**Metabolites detected in mouse feces by negative-mode LC-MS**

Fecal pellets from laboratory mice in a colorectal cancer study, covering both control and experimental animals, were extracted with cold methanol. The extracts were profiled by untargeted reverse-phase liquid chromatography and high-resolution mass spectrometry in negative ion mode. The study does not say what the experimental treatment was. Feces carry undigested diet, host secretions such as bile, and the products of gut bacteria, so this list describes the gut lumen rather than any single tissue.

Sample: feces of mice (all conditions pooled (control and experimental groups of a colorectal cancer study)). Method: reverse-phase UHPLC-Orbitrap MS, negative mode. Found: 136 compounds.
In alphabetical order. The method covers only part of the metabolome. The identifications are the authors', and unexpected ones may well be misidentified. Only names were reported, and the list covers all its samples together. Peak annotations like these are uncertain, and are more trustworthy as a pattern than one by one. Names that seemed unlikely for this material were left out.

- 1-Methylguanosine
- 13-HODE
- 2-Aminoadipic acid
- 2-Deoxyribose 5-phosphate
- 2-Hydroxy-3-methylbutyric acid
- 2-Hydroxycaproic acid
- 2-Hydroxyglutaric acid
- 2-Hydroxyisobutyric acid
- 2-Hydroxyvaleric acid
- 2-Oxoadipic acid
- 2-Oxoglutaric acid
- 3,4-Dihydroxybutyric acid
- 3-(3-Hydroxyphenyl)propanoic acid
- 3-Aminoisobutyric acid
- 3-Hydroxy-3-methylglutaric acid
- 3-Hydroxybutyric acid
- 3-Hydroxydecanoic acid
- 3-Hydroxydodecanoic acid
- 3-Hydroxyhexadecanoic acid
- 3-Hydroxymyristic acid
- 4-Acetamidobutanoic acid
- 5-(3',5'-Dihydroxyphenyl)-gamma-valerolactone
- 5-Methyluridine
- 7alpha-Hydroxy-12-oxo-5beta-cholan-24-oic acid
- 9,10-DiHOME
- Adipic acid
- Ala-Ile
- Ala-Leu
- Ala-Tyr
- Ala-Val
- Allantoin
- Arachidonic acid
- Asp-Ala
- Asp-Leu
- Aspartic acid
- Azelaic acid
- beta-Alanine
- Butyrylglycine
- Cholesterol sulfate
- Cinnamoylglycine
- Citric acid
- Citrulline
- Deoxyguanosine
- Deoxyinosine
- Deoxyuridine
- Dihydrocaffeic acid
- Dihydroferulic acid
- Docosapentaenoic acid
- Equol 4'-sulfate
- Ferulic acid
- Fucose
- Galactose
- Galacturonic acid
- gamma-Glu-Phe
- gamma-Glu-Val
- Glu-Ala
- Glu-Gly
- Glu-Phe
- Gluconic acid
- Glucose
- Glutamine
- Gly-Leu
- Glyceric acid
- Glycerophosphoglycerol
- Glycitein
- Guanosine
- Hexanoylglycine
- Hippuric acid
- Hypoxanthine
- Indolelactic acid
- Indoxyl sulfate
- Isobutyrylglycine
- Isovalerylglycine
- Lactic acid
- Leu-Ala
- Leu-Pro
- Leu-Tyr
- Leu-Val
- LPC 18:2
- LPE 16:1
- LPE 18:2
- LPE 20:4
- LPG 16:0
- LPG 18:1
- LPI 18:0
- Malic acid
- Malonic acid
- N-Acetylalanine
- N-Acetylasparagine
- N-Acetylaspartic acid
- N-Acetylglucosamine
- N-Acetylglutamic acid
- N-Acetylglutamine
- N-Acetylleucine
- N-Acetylmethionine
- N-Acetylneuraminic acid
- N-Acetylphenylalanine
- N-Acetylserine
- N-Acetyltyrosine
- N-Acetylvaline
- Nicotinic acid
- Ornithine
- Orotic acid
- Oxalic acid
- p-Cresol glucuronide
- p-Cresol sulfate
- Pantetheine
- Pantoic acid
- Phe-Gly
- Phe-Leu
- Phenol sulfate
- Phenylpyruvic acid
- Pimelic acid
- Pro-Leu
- Pseudouridine
- Sebacic acid
- SM 34:1;O2
- Sorbitol
- Stercobilin
- Suberic acid
- Succinic acid
- Taurochenodeoxycholic acid
- Threonic acid
- Thymidine
- Trehalose
- Tryptophan
- Tyr-Ile
- Tyr-Pro
- Tyrosine
- Uric acid
- Uridine
- Val-Met
- Val-Phe
- Val-Tyr
- Xanthosine
- Xylose

The list mixes bile-derived compounds, such as the bilirubin breakdown product stercobilin and taurochenodeoxycholic acid, with many short dipeptides and N-acetylated amino acids. Plant-derived molecules from the chow are present too: the soy isoflavone glycitein, the bacterial daidzein metabolite equol as its sulfate, and ferulic and dihydrocaffeic acids. Microbial fermentation products include hydroxylated fatty acids and the aromatic amino acid metabolites p-cresol sulfate, indoxyl sulfate and indolelactic acid.